## Methanol-soluble metabolites of oat groats grown without applied nitrogen (ADAS Rosemaund, 2014)

Groats (dehulled grains) of four winter oat cultivars, Balado, Gerald, Mascani and Tardis, were harvested from field plots at ADAS Rosemaund, Herefordshire, in 2014. These plots received no nitrogen fertiliser, and residual soil nitrogen was low. Milled groats were extracted with acidified aqueous methanol and profiled by reverse-phase UHPLC-MS in negative ion mode. Avenanthramides are phenolic amides of anthranilic acid found almost only in oats, and avenacosides are oat steroidal saponins.

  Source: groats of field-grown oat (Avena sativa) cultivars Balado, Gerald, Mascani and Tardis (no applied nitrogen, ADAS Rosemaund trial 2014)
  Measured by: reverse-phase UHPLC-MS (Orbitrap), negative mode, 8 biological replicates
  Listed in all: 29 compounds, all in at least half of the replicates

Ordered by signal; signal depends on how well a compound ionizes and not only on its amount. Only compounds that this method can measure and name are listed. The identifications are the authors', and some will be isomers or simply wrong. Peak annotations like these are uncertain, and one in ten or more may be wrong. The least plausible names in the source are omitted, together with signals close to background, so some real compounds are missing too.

  Malic acid
  Trihydroxyoctadecenoic acid
  LPC 18:1
  Avenanthramide B
  Avenacoside B
  Avenanthramide A
  Avenoleic acid
  Avenanthramide C
  26-Desglucoavenacoside A
  LPC 16:0
  LPE 18:2
  LPC 18:0
  Pantothenic acid
  LPE 16:0
  LPC 18:3
  Tricin
  Tryptophan
  Glutamic acid
  Fumaric acid
  Avenanthramide B or Avenanthramide H (tentative)
  Apigenin 6-C-glucosyl-O-arabinoside or Isovitexin 2''-O-arabinoside
  Avenanthramide G
  Glutathione disulfide
  Succinic acid
  LPC 18:2
  Isovitexin
  Phenylalanine
  Vitexin
  LPE 18:1

Compounds typical of oat grain are prominent, including avenanthramides A, B and C, avenacoside B and 26-desglucoavenacoside A, alongside lysophosphatidylcholines and malic acid. Signal in electrospray depends strongly on how well each compound ionizes, so the order between different compounds is only a rough guide to their relative amounts.